Metabolite changes in Huang Suan after 15 days of fermentation compared with the fresh mix (negative mode)

Huang Suan is made by spontaneously fermenting young rapeseed pods with Allium chrysanthum and a little baijiu at 20 °C. Lactic acid bacteria take over the community and acidify the vegetables. This comparison sets day-15 bottles against the day-0 starting material, profiled by untargeted LC-MS in negative ion mode.

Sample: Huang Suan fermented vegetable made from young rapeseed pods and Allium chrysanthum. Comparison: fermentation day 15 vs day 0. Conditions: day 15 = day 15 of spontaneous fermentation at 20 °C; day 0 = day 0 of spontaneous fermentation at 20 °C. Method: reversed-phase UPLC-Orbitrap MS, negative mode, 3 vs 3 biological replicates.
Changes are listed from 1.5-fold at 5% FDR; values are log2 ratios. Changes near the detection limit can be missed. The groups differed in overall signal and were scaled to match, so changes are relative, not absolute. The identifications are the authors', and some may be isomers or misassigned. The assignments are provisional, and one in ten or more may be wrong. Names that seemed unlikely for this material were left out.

Of 67 compounds tested, 21 were higher and 25 lower in “day 15” than in “day 0”.

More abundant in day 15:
compound,log2_ratio,same_direction_in
2-Hydroxyisocaproic acid,+7.4,3/3
Indolelactic acid,+7.1,3/3
Mannitol,+6.2,3/3
9-HODE,+4.5,3/3
Dehydroascorbic acid,+4.3,3/3
Citrulline,+3.8,3/3
Isorhamnetin,+3.6,3/3
Syringic acid,+3.1,3/3
Quinic acid,+2.1,3/3
gamma-Glu-Phe,+2.0,3/3
Xanthine,+1.9,3/3
Phenylalanine,+1.8,3/3
Abscisic acid,+1.7,3/3
Phe-Phe,+1.6,3/3
Phe-Val,+1.3,3/3
Lactic acid,+1.0,3/3
4-Acetamidobutanoic acid,+1.0,3/3
Threonine,+1.0,3/3
Threonic acid,+0.8,3/3
Azelaic acid,+0.7,3/3
Succinic acid,+0.6,3/3

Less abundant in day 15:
name,log2_ratio,same_direction_in
Glucobrassicin,-7.6,3/3
Gluconapin,-7.5,3/3
Coumaroyl hexoside,-6.6,3/3
Neoglucobrassicin,-6.1,3/3
Inosine,-6.0,3/3
Malic acid,-5.6,3/3
2-Oxoglutaric acid,-5.5,3/3
Citric acid,-5.4,3/3
4-Methoxyglucobrassicin,-4.3,3/3
Feruloyl hexoside,-3.8,3/3
Gluconic acid,-3.7,3/3
Isoquercitrin,-3.4,3/3
Astragalin,-3.3,3/3
LPE 18:1,-2.9,3/3
Pyruvic acid,-2.8,3/3
Caffeic acid,-2.4,3/3
LPE 18:2,-1.7,3/3
Glyceric acid,-1.7,3/3
gamma-Glutamyl-S-allylcysteine,-1.6,3/3
Tryptophan,-1.4,3/3
Asn-Leu,-1.0,3/3
Uridine,-0.9,3/3
LPE 16:0,-0.8,3/3
Neochlorogenic acid,-0.7,3/3
Sinapoyl hexoside,-0.7,3/3

Glucobrassicin and gluconapin are among the strongest decreases, at nearly 200-fold, consistent with breakdown of glucosinolates in the fermenting plant material. Bacterial hydroxy acids (2-hydroxyisocaproic and indolelactic acid) and mannitol rise most, and lactic acid is also higher. Isorhamnetin rises about 12-fold while the flavonol glucosides isoquercitrin and astragalin fall.